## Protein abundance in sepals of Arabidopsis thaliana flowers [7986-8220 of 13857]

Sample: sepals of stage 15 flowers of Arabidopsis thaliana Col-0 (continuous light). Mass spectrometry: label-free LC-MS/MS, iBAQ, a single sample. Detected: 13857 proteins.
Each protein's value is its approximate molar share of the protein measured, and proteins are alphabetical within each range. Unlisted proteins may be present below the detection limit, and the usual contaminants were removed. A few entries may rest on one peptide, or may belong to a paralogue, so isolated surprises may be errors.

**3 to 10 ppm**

| gene | protein |
| --- | --- |
| ABCG31 | ABC transporter G family member 31 |
| ABCI12 | Protein ABCI12, chloroplastic |
| ADO1 | Adagio protein 1 |
| ALA11 | Probable phospholipid-transporting ATPase 11 |
| AMC3 | Metacaspase-3 |
| AMSH1 | AMSH-like ubiquitin thioesterase 1 |
| ARI7 | Probable E3 ubiquitin-protein ligase ARI7 |
| ARPC4 | Actin-related protein 2/3 complex subunit 4 |
| ASHR2 | Histone-lysine N-methyltransferase ASHR2 |
| At1g01180 | S-adenosyl-L-methionine-dependent methyltransferases superfamily protein |
| At1g05205 | Hexokinase-1 protein |
| At1g06070 | BZIP domain-containing protein |
| At1g07310 | Calcium-dependent lipid-binding (CaLB domain) family protein |
| At1g08170 | Histone H2B.2 |
| At1g09290 | Uncharacterized protein At1g09290 |
| At1g12500 | Probable sugar phosphate/phosphate translocator At1g12500 |
| At1g15480 | Pentatricopeptide repeat-containing protein At1g15480, mitochondrial |
| At1g16000 | GAG1At protein |
| At1g16680 | Chaperone DnaJ-domain superfamily protein |
| At1g17640 | RRM domain-containing protein |
| At1g18470 | RING-type domain-containing protein |
| At1g23690 | DUF220 domain-containing protein |
| At1g23710 | At1g23710 |
| AT1G28530 |  |
| At1g29120 | DUF676 domain-containing protein |
| At1g50920 | Nucleolar GTP-binding protein 1 |
| At1g52080 | Protein CHUP1, chloroplastic |
| At1g52590 | DCC family protein At1g52590, chloroplastic |
| At1g58060 | DExH-box ATP-dependent RNA helicase DExH7, chloroplastic |
| AT1G61980 |  |
| At1g62010 | Mitochondrial transcription termination factor family protein |
| At1g64890 | Probable folate-biopterin transporter 7 |
| At1g65720 | (thale cress) hypothetical protein |
| At1g72800 | RNA-binding (RRM/RBD/RNP motifs) family protein |
| At1g73920 | Partial AB-hydrolase lipase domain-containing protein |
| At1g74160 | Uncharacterized protein At1g74160 |
| At1g76440 | (thale cress) hypothetical protein |
| At1g78780 | Pathogenesis-related family protein |
| At1g80630 | (thale cress) hypothetical protein |
| At1g80640 | Probable receptor-like protein kinase At1g80640 |
| At2g01080 | Expressed protein |
| At2g01460 | P-loop containing nucleoside triphosphate hydrolases superfamily protein |
| At2g04360 | Uncharacterized protein At2g04360 |
| At2g05250 | Uncharacterized protein At2g05250 |
| At2g15320 | Leucine-rich repeat (LRR) family protein |
| At2g21290 | Small ribosomal subunit protein bTHXm |
| At2g21510 | DNAJ heat shock N-terminal domain-containing protein |
| At2g23890 | Uncharacterized protein At2g23890 |
| At2g25620 | Probable protein phosphatase 2C 22 |
| At2g26920 | (thale cress) hypothetical protein |
| At2g28450 | Zinc finger CCCH domain-containing protein 24 |
| At2g34090 | MEE18 |
| At2g36330 | CASP-like protein 4A3 |
| At2g37370 | Centrosomal protein of 135 kDa-like protein |
| At2g39500 | Transmembrane protein |
| At2g40860/At2g40870 | Protein kinase and PP2C-like domain-containing protein |
| At2g41945 | (thale cress) hypothetical protein |
| At2g41970 | Probable protein kinase At2g41970 |
| At2g43240 | CMP-sialic acid transporter 2 |
| At3g07190 | Endoplasmic reticulum transmembrane protein |
| At3g10080 | Germin-like protein subfamily 3 member 2 |
| At3g14075 | Uncharacterized protein At3g14075 |
| At3g15890 | PTI1-like tyrosine-protein kinase At3g15890 |
| At3g18230 | Uncharacterized protein At3g18230 |
| At3g18640 | Zinc finger CCCH domain-containing protein 38 |
| At3g20650 | mRNA cap guanine-N(7) methyltransferase 1 |
| At3g21300 | Uncharacterized protein At3g21300 |
| At3g22530 | SHSP domain-containing protein |
| At3g23910 | HAPp48,5 protein |
| At3g24490 | Uncharacterized protein At3g24490 |
| At3g28070 | WAT1-related protein At3g28070 |
| At3g47300 | SelT-like protein |
| At3g51620 | Uncharacterized protein At3g51620 |
| At3g58470 | Protein-lysine N-methyltransferase At3g58470 |
| At4g10603 | Putative defensin-like protein 169 |
| At4g11160 | Translation initiation factor IF-2, mitochondrial |
| AT4G14350 |  |
| At4g14615 | Uncharacterized protein |
| At4g16442 | CASP-like protein 2B1 |
| At4g17540 | Uncharacterized protein |
| At4g21010 | Transcription initiation factor IIE subunit beta |
| At4g25315 | Uncharacterized protein |
| At4g28100 | Uncharacterized GPI-anchored protein At4g28100 |
| At4g28450 | DDB1- and CUL4-associated factor 13 |
| At4g33100 | Uncharacterized protein At4g33100 |
| At4g35560 | Uncharacterized protein At4g35560 |
| At4g38020 | At4g38020 |
| AT4G38500 |  |
| At4g39900 | AT4g39900/T5J17_70 |
| At5g04550 | (thale cress) hypothetical protein |
| At5g05950 | (thale cress) hypothetical protein |
| At5g06430 | Uncharacterized protein At5g06430 |
| At5g10900 | Serine/threonine-protein phosphatase 7 inactive homolog |
| At5g13260 | Coiled-coil domain-containing protein SCD2 |
| At5g18475 | Pentatricopeptide repeat-containing protein At5g18475 |
| At5g24060 | Pentatricopeptide repeat (PPR) superfamily protein |
| AT5G41020 |  |
| AT5G41960 |  |
| At5g44005 | (thale cress) hypothetical protein |
| AT5G45500 |  |
| At5g48490 | Bifunctional inhibitor/plant lipid transfer protein/seed storage helical domain-containing protein |
| At5g51840 | RAB6-interacting golgin |
| At5g56140 | KH domain-containing protein At5g56140 |
| At5g60590 | Threonylcarbamoyl-AMP synthase |
| At5g61540 | Probable isoaspartyl peptidase/L-asparaginase 3 |
| At5g65960 | Uncharacterized protein |
| At5g66230 | Chalcone-flavonone isomerase family protein |
| At5g66950 | Uncharacterized protein At5g66950 |
| AVT6D | Amino acid transporter AVT6D |
| B'BETA | Serine/threonine protein phosphatase 2A 57 kDa regulatory subunit B' beta isoform |
| BAGP1 | BAG-associated GRAM protein 1 |
| BEL1 | Homeobox protein BEL1 homolog |
| BGLU8 | Beta-glucosidase 8 |
| BIO2 | Biotin synthase, mitochondrial |
| CAMTA4 | Calmodulin-binding transcription activator 4 |
| CAX3 | Vacuolar cation/proton exchanger 3 |
| CBC1 | Serine/threonine-protein kinase 54 |
| CID5 | Polyadenylate-binding protein-interacting protein 5 |
| CIPK24 | CBL-interacting serine/threonine-protein kinase 24 |
| CML40 | Probable calcium-binding protein CML40 |
| CNGC1 | Cyclic nucleotide-gated ion channel 1 |
| CNX2 | GTP 3',8-cyclase, mitochondrial |
| CPK23 | Calcium-dependent protein kinase 23 |
| CPK34 | Calcium-dependent protein kinase 34 |
| CPN60A2 | Chaperonin 60 subunit alpha 2, chloroplastic |
| CRK1 | CDPK-related kinase 1 |
| CRK11 | Cysteine-rich receptor-like protein kinase 11 |
| CRP1 | Pentatricopeptide repeat-containing protein At5g42310, chloroplastic |
| CSU2 | Protein COP1 SUPPRESSOR 2 |
| CXE20 | Carboxylesterase 20 |
| CXE6 | Probable carboxylesterase 6 |
| CYCH1-1 | Cyclin-H1-1 |
| CYCT1-4 | Cyclin-T1-4 |
| DALL3 | Phospholipase A1-Igamma2, chloroplastic |
| DDA1 | DET1- and DDB1-associated protein 1 |
| DGK1 | Diacylglycerol kinase 1 |
| DMP1 | Protein DMP1 |
| EDA6 |  |
| EMB2756 |  |
| ER-ANT1 | ADP,ATP carrier protein ER-ANT1 |
| ERF053 | Ethylene-responsive transcription factor ERF053 |
| FAB1D | Putative 1-phosphatidylinositol-3-phosphate 5-kinase FAB1D |
| FOLT1 | Folate transporter 1, chloroplastic |
| FTSH7 | ATP-dependent zinc metalloprotease FTSH 7, chloroplastic |
| GAE3 | UDP-glucuronate 4-epimerase 3 |
| GAUT3 | Probable galacturonosyltransferase 3 |
| GEBP | GLABROUS1 enhancer-binding protein |
| GH3.12 | 4-substituted benzoates-glutamate ligase GH3.12 |
| GLE1 | mRNA export factor GLE1 |
| GPT |  |
| GTF2H2 | General transcription factor IIH subunit 2 |
| HAM1 | Histone acetyltransferase of the MYST family 1 |
| HCS1 | Biotin--protein ligase 1, chloroplastic |
| HSP26.5 | 26.5 kDa heat shock protein, mitochondrial |
| JAC1 | J domain-containing protein required for chloroplast accumulation response 1 |
| KRP6 | Cyclin-dependent kinase inhibitor 6 |
| LBO1 | Protein LATERAL BRANCHING OXIDOREDUCTASE 1 |
| LDL1 | Lysine-specific histone demethylase 1 homolog 1 |
| LHP1 | Chromo domain-containing protein LHP1 |
| LOH1 | Ceramide synthase LOH1 |
| LSH6 | Protein LIGHT-DEPENDENT SHORT HYPOCOTYLS 6 |
| MCM4 | DNA replication licensing factor MCM4 |
| MEBL | Membrane protein of ER body-like protein |
| MED14 | Mediator of RNA polymerase II transcription subunit 14 |
| MED16 | Mediator of RNA polymerase II transcription subunit 16 |
| MED19A | Mediator of RNA polymerase II transcription subunit 19a |
| MEKK1 | Mitogen-activated protein kinase kinase kinase 1 |
| MIP2 | MAG2-interacting protein 2 |
| MLO12 | MLO-like protein 12 |
| MVP1 | Inactive GDSL esterase/lipase-like protein 25 |
| NAC029 | NAC transcription factor 29 |
| NADK1 | NAD(H) kinase 1 |
| NAT12 | Nucleobase-ascorbate transporter 12 |
| NCER1 | Neutral ceramidase 1 |
| NEDP1 | NEDD8-specific protease 1 |
| NFD2 | Protein NUCLEAR FUSION DEFECTIVE 2 |
| NOA1 | NO-associated protein 1, chloroplastic/mitochondrial |
| NPF8.2 | Protein NRT1/ PTR FAMILY 8.2 |
| NRPB6A | DNA-directed RNA polymerases II, IV and V subunit 6A |
| OBE1 | Protein OBERON 1 |
| OFUT20 | O-fucosyltransferase 20 |
| OFUT9 | O-fucosyltransferase 9 |
| P85 | Senescence/dehydration-associated protein At4g35985, chloroplastic |
| PAD4 | Lipase-like PAD4 |
| PAT1H1 | Protein PAT1 homolog 1 |
| PBL1 | Probable serine/threonine-protein kinase PBL1 |
| PER63 | Peroxidase 63 |
| PFK2 | ATP-dependent 6-phosphofructokinase 2 |
| PHL7 | Myb family transcription factor PHL7 |
| PP2A7 | Uncharacterized protein PHLOEM PROTEIN 2-LIKE A7 |
| PP2B11 | F-box protein PP2-B11 |
| PP2C42 | Probable protein phosphatase 2C 42 |
| PSAH2 | Photosystem I reaction center subunit VI-2, chloroplastic |
| PUMP4 | Mitochondrial uncoupling protein 4 |
| PUP11 | Probable purine permease 11 |
| PYM | Partner of Y14 and mago |
| PYRP2 | 5-amino-6-(5-phospho-D-ribitylamino)uracil phosphatase, chloroplastic |
| RABA1H | Ras-related protein RABA1h |
| RABA6B | Ras-related protein RABA6b |
| RAP | RAP domain-containing protein, chloroplastic |
| RER1 | Protein RETICULATA-RELATED 1, chloroplastic |
| RH26 | DEAD-box ATP-dependent RNA helicase 26 |
| RIBF1 | FAD synthetase 1, chloroplastic |
| RIBF2 | FAD synthetase 2, chloroplastic |
| RNC1 | Ribonuclease III domain-containing protein RNC1, chloroplastic |
| RRP45B | Exosome complex component RRP45B |
| SCL13 | Scarecrow-like protein 13 |
| SCO2 | Protein disulfide-isomerase SCO2 |
| SDP1 | Triacylglycerol lipase SDP1 |
| SEI1 | Seipin-1 |
| SGF29A | SAGA-associated factor 29 homolog A |
| SIS8 | Probable serine/threonine-protein kinase SIS8 |
| SIZ1 | E3 SUMO-protein ligase SIZ1 |
| SPI | Protein SPIRRIG |
| SPY | Probable UDP-N-acetylglucosamine--peptide N-acetylglucosaminyltransferase SPINDLY |
| SRK2E | Serine/threonine-protein kinase SRK2E |
| SUA | SUPPRESSOR OF ABI3-5 |
| TBL12 | Protein trichome birefringence-like 12 |
| TBL45 | Protein trichome birefringence-like 45 |
| TCHQD | Glutathione S-transferase TCHQD |
| TCP3 | Transcription factor TCP3 |
| TGA5 | Transcription factor TGA5 |
| THH1 | Protein TOM THREE HOMOLOG 1 |
| TIM21 | Probable mitochondrial import inner membrane translocase subunit TIM21 |
| TIP4-1 | Aquaporin TIP4-1 |
| TOUSLED | Serine/threonine-protein kinase TOUSLED |
| UBP9 | Ubiquitin carboxyl-terminal hydrolase 9 |
| UGT71C1 | Flavonol 3-O-glucosyltransferase UGT71C1 |
| UGT73B3 | UDP-glycosyltransferase 73B3 |
| VLN1 | Villin-1 |
| VPS3 | Vacuolar sorting protein 3 |
| WAT1 | Protein WALLS ARE THIN 1 |
| WNK4 | Probable serine/threonine-protein kinase WNK4 |
| WRKY18 | WRKY transcription factor 18 |
| YAO | U3 snoRNP-associated protein-like YAO |